Polar metabolites in blood plasma of adults with advanced melanoma receiving fecal microbiota transplant and anti-PD-1 therapy

Blood plasma was drawn from previously untreated adults with advanced melanoma in a single-arm trial. They received a capsule fecal microbiota transplant from a healthy donor and then PD-1 blockade with nivolumab or pembrolizumab. Samples taken before the transplant, a week after it, and at two points during immunotherapy are pooled here. Known polar compounds were measured by hydrophilic interaction liquid chromatography with positive-mode mass spectrometry.

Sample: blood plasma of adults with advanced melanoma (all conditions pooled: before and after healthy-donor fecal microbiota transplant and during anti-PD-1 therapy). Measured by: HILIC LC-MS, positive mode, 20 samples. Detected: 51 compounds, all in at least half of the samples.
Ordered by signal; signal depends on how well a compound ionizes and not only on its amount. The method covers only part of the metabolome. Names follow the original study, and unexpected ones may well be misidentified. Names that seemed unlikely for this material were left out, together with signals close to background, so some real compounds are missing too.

molecule	seen_in
Carnitine	20/20
CAR 2:0	20/20
Stachydrine	20/20
Proline	20/20
Creatine	20/20
Caffeine	20/20
Arginine	20/20
CAR 8:1	20/20
Glycerophosphocholine	20/20
CAR 18:1	20/20
Trigonelline	20/20
Deoxycarnitine	20/20
Paraxanthine	20/20
CAR 3:0	20/20
SDMA or ADMA	20/20
N-Acetylisoputreanine-gamma-lactam	20/20
CAR 18:2	20/20
CAR 16:0	20/20
CAR 10:1	20/20
N-Acetylglucosamine or N-Acetylmannosamine	20/20
N1-Methyl-2-pyridone-5-carboxamide	20/20
1-Methyladenosine	20/20
CAR 5:0	20/20
N6,N6,N6-Trimethyllysine	20/20
Nicotinamide	20/20
CAR 14:1	20/20
Hypoxanthine	20/20
1-Methylnicotinamide	20/20
CAR 10:2	20/20
Pipecolic acid or N-Methylproline	20/20
CAR 16:1	20/20
N-Acetylisoputreanine	20/20
Biliverdin	20/20
CAR 10:0;OH	20/20
Phenylacetylcarnitine	20/20
1-Methylguanosine	20/20
N1-Methyl-4-pyridone-3-carboxamide	20/20
CAR 14:0	20/20
Cortisol	20/20
Acetaminophen	20/20
CAR 12:0	20/20
CAR 14:2	20/20
Urocanic acid	20/20
N4-Acetylcytidine	20/20
N1-Acetylspermidine	20/20
Benzoylcarnitine	20/20
N-Methylpyridinium	20/20
7-Methylguanine	20/20
Trimethylaminoacetone	20/20
Quinine	20/20
Metformin	13/20

Carnitine and a long series of short-, medium- and long-chain acylcarnitines dominate, alongside amino acids such as proline and arginine and creatine. Several entries come from diet or medication rather than host metabolism: caffeine and its metabolite paraxanthine, trigonelline, stachydrine, acetaminophen, quinine and metformin, so their levels reflect what individual patients consumed. Electrospray response differs greatly between compounds, so signal intensities do not translate directly into relative concentrations.